**Metabolites annotated in roots, pseudobulbs and leaves of wild Cremastra appendiculata**

Cremastra appendiculata is a terrestrial orchid whose pseudobulbs are used in traditional Chinese medicine under the name Shan Cigu. Roots, pseudobulbs and leaves of wild plants from Anhui Province, China, were extracted with 80% methanol and profiled by reverse-phase liquid chromatography–mass spectrometry in positive and negative ion modes. This page lists the compounds annotated across all three organs together, without amounts.

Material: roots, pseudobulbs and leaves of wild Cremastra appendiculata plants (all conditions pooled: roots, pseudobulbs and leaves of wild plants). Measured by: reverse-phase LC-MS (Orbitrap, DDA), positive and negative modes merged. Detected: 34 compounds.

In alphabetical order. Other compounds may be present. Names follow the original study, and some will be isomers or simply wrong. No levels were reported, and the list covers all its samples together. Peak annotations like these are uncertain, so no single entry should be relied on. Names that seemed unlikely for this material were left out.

  2-Oxoglutaric acid
  3,4-Dihydroxybenzaldehyde
  4-Hydroxybenzaldehyde
  9,10-Dihydroxystearic acid
  Arachidic acid
  Astragalin
  Azelaic acid
  Batatasin III
  cis-Aconitic acid
  Citric acid
  Flavanthrinin
  Gastrodin
  Isocitric acid
  Isoquercitrin
  Kaempferol
  Lauric acid
  Luteolin
  Luteolin 7-glucoside
  Malic acid
  Nicotianamine
  Nicotinamide
  Nicotinic acid
  Oleic acid
  Palmitic acid
  Pantothenic acid
  Pheophorbide A
  Quercetin
  Rutin
  Succinic acid
  Syringic acid
  Trehalose
  Trigonelline
  Vanillic acid
  Vanillin

Alongside common plant constituents such as tricarboxylic acid cycle acids, fatty acids and simple phenolic aldehydes and acids, the list includes compounds characteristic of orchids: the bibenzyl batatasin III, the phenanthrene flavanthrinin and the phenolic glucoside gastrodin. Flavonols and flavones occur both as aglycones (quercetin, kaempferol, luteolin) and as glycosides (rutin, isoquercitrin, astragalin, luteolin 7-glucoside). Because the organs were combined, the list does not say which tissue each compound comes from.